gamma-Glu-Gly

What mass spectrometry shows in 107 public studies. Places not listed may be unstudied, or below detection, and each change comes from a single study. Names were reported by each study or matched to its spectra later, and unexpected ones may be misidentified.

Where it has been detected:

- blood plasma (Homo sapiens)	15 studies
- blood serum (Mus musculus)	13 studies
- blood serum (Homo sapiens)	8 studies
- liver (Mus musculus)	7 studies
- feces (Homo sapiens)	6 studies
- urine (Homo sapiens)	4 studies
- brain (Mus musculus)	3 studies
- feces (Mus musculus)	3 studies
- blood plasma (Mus musculus)	3 studies
- saliva (Homo sapiens)	2 studies
- cerebral cortex (Mus musculus)	2 studies
- lung (Mus musculus)	2 studies
- cecal contents (Mus musculus)	2 studies
- blood serum (Rattus norvegicus)	2 studies
- intestinal contents (Acrossocheilus fasciatus)	1 study
- feces (Andrias davidianus)	1 study
- polyp (Aurelia coerulea)	1 study
- polyp (Aurelia coerulea with Bacillus paramycoides)	1 study
- liver (Bos grunniens)	1 study
- skeletal muscle (Capra hircus)	1 study
- whole body (Drosophila melanogaster)	1 study
- head (Drosophila melanogaster)	1 study
- blood serum (Felis catus)	1 study
- mycelium (Fusarium oxysporum)	1 study
- cecum (Gallus gallus)	1 study
- liver (Gallus gallus)	1 study
- HEK293 cells (Homo sapiens)	1 study
- HK-2 cells (Homo sapiens)	1 study
- monocytes (Homo sapiens)	1 study
- nasal lavage fluid (Homo sapiens)	1 study
- skin (Homo sapiens)	1 study
- patient-derived xenograft tumor (Homo sapiens with Mus musculus)	1 study
- MCF-7 cells (Homo sapiens)	1 study
- glioblastoma xenograft (Homo sapiens with Mus musculus)	1 study
- colorectum (Homo sapiens)	1 study
- pancreas (Homo sapiens)	1 study
- ISE6 cells (Ixodes scapularis)	1 study
- ISE6 cells (Ixodes scapularis with Anaplasma phagocytophilum)	1 study
- ISE6 cells (Ixodes scapularis with Borrelia burgdorferi)	1 study
- ISE6 cells (Ixodes scapularis with Rickettsia buchneri)	1 study
- hepatopancreas (Macrobrachium rosenbergii)	1 study
- seed (Medicago truncatula)	1 study
- intestinal contents (Micropterus salmoides)	1 study
- gastrocnemius muscle (Mus musculus)	1 study
- intestine (Mus musculus)	1 study
- gut contents (Mus musculus)	1 study
- kidney (Mus musculus)	1 study
- embryonic stem cells (Mus musculus)	1 study
- prostate (Mus musculus)	1 study
- placenta (Mus musculus)	1 study
- fetal serum (Mus musculus)	1 study
- quadriceps muscle (Mus musculus)	1 study
- embryonic fibroblasts (Mus musculus)	1 study
- striatum (Mus musculus)	1 study
- mycelium (Penicillium italicum)	1 study
- feces (Rattus norvegicus)	1 study
- blood plasma (Rattus norvegicus)	1 study
- CTX TNA2 cells (Rattus norvegicus)	1 study
- cultured cells (Saccharomyces cerevisiae)	1 study
- liver (Silurus meridionalis)	1 study
- blood serum (Sus scrofa)	1 study
- biceps femoris muscle (Sus scrofa)	1 study
- longissimus dorsi muscle (Sus scrofa)	1 study
- heart (Sus scrofa)	1 study
- feces (Trachemys scripta elegans)	1 study

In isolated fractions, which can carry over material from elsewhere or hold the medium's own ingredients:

- cultured cells, culture medium (Saccharomyces cerevisiae)	1 study

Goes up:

- postnatal day 56 vs postnatal day 21, vehicle-treated, in mid-brain segment including basal ganglia of C57BL/6 mice: 1.6-fold (n=6)
- Pkm2 knockout (4-hydroxytamoxifen-induced Cre-ER) vs wild type, in immortalized mouse embryonic fibroblasts (Pkm2 floxed, Cre-ER): 1.9-fold (n=4)
- antibiotic treatment vs untreated, in feces of female C57BL/6J mice: 2.9-fold (n=8)
- high-fat diet vs control diet, in intestinal contents of largemouth bass (Micropterus salmoides): 2.5-fold (n=6)
- Ace2 knockout vs wild type, in liver of C57BL/6J mice: 1.9-fold (n=5)
- postnatal day 56 vs postnatal day 21, vehicle-treated, in liver of C57BL/6 mice: 3.1-fold (n=6)

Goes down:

- control purified diet vs chow, at baseline (0 h), in blood serum of mice: 4.5-fold (n=5)
- ketogenic diet vs chow, at baseline (0 h), in blood serum of mice: 2.9-fold (n=5)
- intratracheal LPS (8 h) vs saline, in serum of male C57BL/6 mice: 1.9-fold (n=5)
- high-fat diet vs standard diet, NQO1 transgenic, in liver of adult male C57BL/6J mice: 1.7-fold (n=5)
- high-fat high-sucrose diet vs low-fat low-sucrose diet, in liver of C57BL/6 mice: 2.3-fold (n=8)
- methylation-defective PKM2 (3RK) vs wild-type PKM2, both re-expressed in PKM2 knockout cells, in human MCF-7 breast cancer cells: 1.6-fold (n=4)
- PDAC tumor vs non-tumor pancreatic tissue, in pancreatic tissue from patients with pancreatic ductal adenocarcinoma: 2.4-fold (n=33)
- Hi-MYC vs wild type, both on control diet, in dorsolateral prostate lobes of 24-week-old FVB mice: 2-fold (n=6)
- clenbuterol (5 days) vs regular water, both overnight fasted, in quadriceps muscle of adult male C57BL/6NTac mice: 1.6-fold (n=7)
- BCR knockout vs wild type, both with oligomycin (1 µM overnight), in human Ramos Burkitt lymphoma cells: 2.2-fold (n=4)
- acute wound edge day 1 vs unwounded skin, in skin biopsies from the lower leg of older human adults: 4.6-fold (n=13)
- acute wound edge day 7 vs unwounded skin, in skin biopsies from the lower leg of older human adults: 6.5-fold (n=13)
- chronic venous ulcer edge vs unwounded skin, in skin biopsies from the lower leg of older human adults: 5.3-fold (n=9)
- refed with glucose (1 h) vs fasted, after 7 days of high sugar diet, in bodies (thorax and abdomen) of adult male Drosophila melanogaster (w1118CS): 2.8-fold (n=5)